Title: Suberic acid

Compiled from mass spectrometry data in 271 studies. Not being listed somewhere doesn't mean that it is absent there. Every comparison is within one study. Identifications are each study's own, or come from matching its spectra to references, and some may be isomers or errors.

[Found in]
- feces (Mus musculus) — 43 studies
- feces (Homo sapiens) — 30 studies
- blood serum (Mus musculus) — 24 studies
- blood plasma (Homo sapiens) — 22 studies
- blood serum (Homo sapiens) — 19 studies
- urine (Homo sapiens) — 11 studies
- cecal contents (Mus musculus) — 10 studies
- blood plasma (Mus musculus) — 9 studies
- colon contents (Mus musculus) — 8 studies
- liver (Mus musculus) — 7 studies
- blood serum (Rattus norvegicus) — 6 studies
- saliva (Homo sapiens) — 4 studies
- rumen fluid (Bos taurus) — 3 studies
- cecal contents (Gallus gallus) — 3 studies
- feces (Bos taurus) — 2 studies
- blood serum (Capra hircus) — 2 studies
- head (Drosophila melanogaster) — 2 studies
- colon (Mus musculus) — 2 studies
- rumen fluid (Ovis aries) — 2 studies
- blood serum (Ovis aries) — 2 studies
- feces (Rattus norvegicus) — 2 studies
- blood plasma (Rattus norvegicus) — 2 studies
- cecal content (Rattus norvegicus) — 2 studies
- blood serum (Sus scrofa) — 2 studies
- blood plasma (Sus scrofa) — 2 studies
- rhizosphere soil (microbial community with Salix matsudana) — 2 studies
- leaf (Amaranthus cruentus) — 1 study
- leaf (Amaranthus hypochondriacus) — 1 study
- whole plant (Arabidopsis thaliana) — 1 study
- seedling (Arabidopsis thaliana) — 1 study
- aerial parts (Arabidopsis thaliana) — 1 study
- taproot (Beta vulgaris) — 1 study
- rumen fluid (Bos grunniens) — 1 study
- jejunum (Bos grunniens) — 1 study
- jejunum (Bos grunniens with Escherichia coli) — 1 study
- jejunum (Bos grunniens with Escherichia coli with Pediococcus pentosaceus) — 1 study
- blood plasma (Bos taurus) — 1 study
- blood serum (Bos taurus) — 1 study
- blood serum (Canis lupus familiaris) — 1 study
- blood plasma (Canis lupus familiaris) — 1 study
- rectal contents (Capra hircus) — 1 study
- feces (Cervus elaphus) — 1 study
- seed (Chenopodium album) — 1 study
- seed (Chenopodium formosanum) — 1 study
- seed (Chenopodium quinoa) — 1 study
- whole body (Drosophila melanogaster) — 1 study
- blood plasma (Equus caballus) — 1 study
- feces (Felis catus) — 1 study
- intestinal contents (Gallus gallus) — 1 study
- feces (Gallus gallus) — 1 study
- HCCLM3 cells (Homo sapiens) — 1 study
- carotid atherosclerotic plaque (Homo sapiens) — 1 study
- colostrum (Homo sapiens) — 1 study
- dried blood spot (Homo sapiens) — 1 study
- diabetic foot ulcer (Homo sapiens with Staphylococcus aureus) — 1 study
- breast milk (Homo sapiens) — 1 study
- thrombus (Homo sapiens) — 1 study
- bronchial epithelial lining fluid (Homo sapiens) — 1 study
- nasal lavage fluid (Homo sapiens) — 1 study
- sputum (Homo sapiens) — 1 study
- skin (Homo sapiens) — 1 study
- meconium (Homo sapiens) — 1 study
- H9 embryonic stem cells (Homo sapiens) — 1 study
- pancreas (Homo sapiens) — 1 study
- beer residue (Hordeum vulgare with Triticum dicoccon) — 1 study
- leaf (Hordeum vulgare) — 1 study
- ISE6 cells (Ixodes scapularis) — 1 study
- ISE6 cells (Ixodes scapularis with Anaplasma phagocytophilum) — 1 study
- ISE6 cells (Ixodes scapularis with Borrelia burgdorferi) — 1 study
- ISE6 cells (Ixodes scapularis with Rickettsia buchneri) — 1 study
- feces (Manis javanica with Manis pentadactyla) — 1 study
- seed (Medicago truncatula) — 1 study
- intestinal contents (Mus musculus) — 1 study
- duodenal contents (Mus musculus) — 1 study
- jejunal contents (Mus musculus) — 1 study
- ileal contents (Mus musculus) — 1 study
- feces (Mus musculus with Romboutsia ilealis) — 1 study
- hepatocellular carcinoma (Mus musculus) — 1 study
- gastrocnemius muscle (Mus musculus) — 1 study
- lung (Mus musculus) — 1 study
- colonic contents (Mus musculus) — 1 study
- gut contents (Mus musculus) — 1 study
- small intestinal content (Mus musculus) — 1 study
- skeletal muscle (Mus musculus) — 1 study
- fetal serum (Mus musculus) — 1 study
- blood serum (Mus musculus with Babesia microti) — 1 study
- articular cartilage (Mus musculus) — 1 study
- brain (Mus musculus) — 1 study
- blood plasma (Oryctolagus cuniculus) — 1 study
- grain (Oryza sativa) — 1 study
- blood plasma (Ovis aries) — 1 study
- colonic contents (Ovis aries) — 1 study
- feces (Panthera tigris altaica) — 1 study
- esophagus (Rattus norvegicus) — 1 study
- liver (Rattus norvegicus) — 1 study
- intestinal contents (Rattus norvegicus) — 1 study
- urine (Rattus norvegicus) — 1 study
- intestinal contents (Siniperca chuatsi) — 1 study
- feces (Sus scrofa) — 1 study
- cecal content (Sus scrofa) — 1 study
- heart (Sus scrofa) — 1 study
- feces (Trachemys scripta elegans) — 1 study
- grain flour (Triticum aestivum) — 1 study
- grain (Triticum aestivum) — 1 study
- leaf (Vitis vinifera) — 1 study
- compost (microbial community) — 1 study
- soil (microbial community with Glycine max) — 1 study
- supragingival dental plaque (microbial community with Homo sapiens) — 1 study

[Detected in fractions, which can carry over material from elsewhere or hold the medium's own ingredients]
- cell suspension culture, soluble fraction (Arabidopsis thaliana) — 1 study
- flower, culture medium (Dendrobium officinale) — 1 study
- urine, extracellular vesicles (Homo sapiens) — 1 study
- root, root exudate (Prunus persica) — 1 study

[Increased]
- experimental NEC vs healthy control [blood serum of 13-day-old neonatal mice]: 1.8-fold (n=4)
- high-fat diet vs standard diet, NQO1 transgenic [blood serum of adult male C57BL/6J mice]: 1.8-fold (n=5)
- gliadin gavage vs vehicle, both with DSS colitis [cecal contents of male mice with DSS-induced colitis]: 5.7-fold (n=6)
- preventive D-lactate-free probiotic vs none, both with DSS colitis [feces of adult C57BL/6J mice]: 3.3-fold (n=10)
- therapeutic D-lactate-free probiotic vs none, both with DSS colitis [feces of adult C57BL/6J mice]: 3.1-fold (n=10)
- second vs first sampling time point (about 3 weeks later) [flash-frozen stool of human infants admitted to neonatal intensive care]: 2.2-fold (n=16)
- paeonol 50 mg/kg vs vehicle, both with 3% DSS colitis [feces of male BALB/c mice]: 1.8-fold (n=7)
- black rice varieties vs brown rice varieties [mature unmilled grains of Asian rice (Oryza sativa) varieties]: 2.3-fold (n=4)
- black rice varieties vs red rice varieties [mature unmilled grains of Asian rice (Oryza sativa) varieties]: 1.6-fold (n=24)
- esca scorched leaves vs healthy vines [leaves of field-grown Vitis vinifera 'Malvasia Fina' vines]: 2.2-fold (n=6)
- esca scorched vs chlorotic leaves [leaves of field-grown Vitis vinifera 'Malvasia Fina' vines]: 2.1-fold (n=6)
- high-fat diet vs standard diet, wild type [liver of adult male C57BL/6J mice]: 1.8-fold (n=5)
- SCAMP3 RNAi knockdown vs wild type [developing secondary xylem scraped from stems of 2-month-old greenhouse-grown hybrid aspen (Populus tremula x tremuloides, clone T89) trees]: 2.9-fold (n=8)
- ultra-processed diet vs unprocessed diet (2 weeks each, crossover) [urine (spot and 24-h) of adults in an inpatient feeding trial]: 2.8-fold (n=20)
- high sugar diet (7 days) vs control diet, both refed with glucose [bodies (thorax and abdomen) of adult male Drosophila melanogaster (w1118CS)]: 1.7-fold (n=5)

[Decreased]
- Xuanbai Chengqi Decoction vs no treatment, both after intratracheal LPS [serum of male Wistar rats]: 1.7-fold (n=6)
- high-fat diet vs normal chow, both under normal light/dark cycle [cecal contents of male C57BL/6J mice]: 4.8-fold (n=6)
- cefoperazone in drinking water vs clean water [feces of mice]: 3-fold (n=5)
- DSS-induced colitis vs untreated control [feces of adult C57BL/6J mice]: 4.2-fold (n=8)
- high-fat diet vs control diet [feces of mice]: 7.2-fold (n=3)
- yeast colonization vs germ-free, at 9 weeks [feces of gnotobiotic C57BL/6J mice]: 2.2-fold (n=4)
- 3% DSS colitis (7 days) vs untreated control [feces of male BALB/c mice]: 2.8-fold (n=8)
- wild vs captive red deer [feces of Gansu red deer (Cervus elaphus kansuensis)]: 1.9-fold (n=6)
- infants vs their mothers [human feces]: 2.1-fold (n=65)
- antibiotic treatment vs untreated [feces of female C57BL/6J mice]: 8.2-fold (n=8)
- RIOK1 knockout vs control [human HCCLM3 hepatocellular carcinoma cells]: 2.1-fold (n=5)
- cigarette smoke vs filtered air, 3 months [lung of female ApoE-/- mice]: 1.5-fold (n=9)
- 200 mM NaCl (24 h) vs no NaCl, wild type [whole 11-day-old Arabidopsis thaliana seedlings grown on agar plates]: 12-fold (n=3)
- acute wound edge day 7 vs unwounded skin [skin biopsies from the lower leg of older human adults]: 2.5-fold (n=13)
- acute wound edge day 7 vs day 1 [skin biopsies from the lower leg of older human adults]: 2.1-fold (n=13)
- chronic venous ulcer edge vs unwounded skin [skin biopsies from the lower leg of older human adults]: 2.3-fold (n=9)

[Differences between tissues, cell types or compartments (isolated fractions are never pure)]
- colonic vs duodenal contents, control mice [Mus musculus]: 5.2-fold higher (n=6)